== Fecal metabolites of tumour-bearing mice given Lactobacillus rhamnosus GG versus untreated tumour-bearing mice ==

Mice carrying a non-small cell lung cancer model were given the probiotic bacterium Lactobacillus rhamnosus GG and compared with untreated tumour-bearing mice. The study is part of work testing whether this strain adds to the effect of gefitinib, an EGFR tyrosine kinase inhibitor used against lung cancer, and eases its side effects, but neither group here received the drug. Feces were collected after a 12-hour fast before sacrifice and profiled by untargeted reverse-phase LC-MS in positive ion mode.

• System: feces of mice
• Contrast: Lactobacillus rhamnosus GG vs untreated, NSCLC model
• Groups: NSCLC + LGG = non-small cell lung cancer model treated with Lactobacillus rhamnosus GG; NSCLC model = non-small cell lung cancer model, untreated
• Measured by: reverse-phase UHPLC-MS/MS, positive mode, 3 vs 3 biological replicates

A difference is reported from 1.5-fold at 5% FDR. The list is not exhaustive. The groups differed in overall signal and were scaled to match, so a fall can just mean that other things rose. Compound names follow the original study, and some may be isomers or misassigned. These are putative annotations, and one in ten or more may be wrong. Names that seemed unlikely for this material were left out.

Of 129 compounds tested, none was higher and 1 lower in “NSCLC + LGG” than in “NSCLC model”.

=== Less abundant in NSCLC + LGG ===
• Biliverdin — 3.5×, 3/3 agree

Biliverdin differed clearly, being lower in mice given the probiotic. Biliverdin is a heme breakdown product that is normally reduced further to bilirubin before passing into the gut. A change in one compound from an untargeted survey is thin evidence for any broader shift in gut metabolism.